Dissolved metabolites in seawater over the forereefs of Jardines de la Reina, Cuba

Seawater was sampled at the surface and about a metre above the reef at nine shallow Caribbean forereefs in a protected Cuban archipelago, and at the surface at two nearby off-reef sites. The water was passed through 0.2 µm filters, so the compounds are those dissolved in the water rather than held inside cells. Known metabolites were measured by liquid chromatography with tandem mass spectrometry against authentic standards, and surface, reef-depth and off-reef samples are taken together here.

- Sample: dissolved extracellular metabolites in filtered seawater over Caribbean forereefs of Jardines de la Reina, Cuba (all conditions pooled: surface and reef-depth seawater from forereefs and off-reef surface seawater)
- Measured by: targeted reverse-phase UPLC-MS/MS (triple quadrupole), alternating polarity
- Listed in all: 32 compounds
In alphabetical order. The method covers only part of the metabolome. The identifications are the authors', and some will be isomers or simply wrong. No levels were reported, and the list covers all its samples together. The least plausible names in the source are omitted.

- 2,3-Dihydroxypropane-1-sulfonic acid
- 4-Aminobenzoic acid
- 4-Hydroxybenzoic acid
- 5'-Methylthioadenosine
- Adenosine
- AMP
- Caffeine
- Chitobiose
- Chitotriose
- Citric acid
- Dethiobiotin
- Glutathione
- Guanosine
- Inosine
- Kynurenine
- Leucine
- Malic acid
- N-Acetylmuramic acid
- NADH
- Pantothenic acid
- Phenylalanine
- Pyridoxine
- Riboflavin
- S-Adenosylhomocysteine
- Syringic acid
- Taurocholic acid
- Thymidine
- Tryptamine
- Tryptophan
- Tyrosine
- Xanthine
- Xanthosine

The compounds span amino acids, nucleosides and nucleotides, and several B vitamins or their precursors, including riboflavin, pantothenic acid, pyridoxine, 4-aminobenzoic acid and dethiobiotin. Some are typical products of marine microbes and algae, such as the sulfonate 2,3-dihydroxypropane-1-sulfonic acid, chitin fragments and the bacterial cell-wall sugar N-acetylmuramic acid. Caffeine in seawater most likely has a human source. At each reef, the two reef-depth samples were split from a single bottle of water, so they are technical repeats rather than independent samples.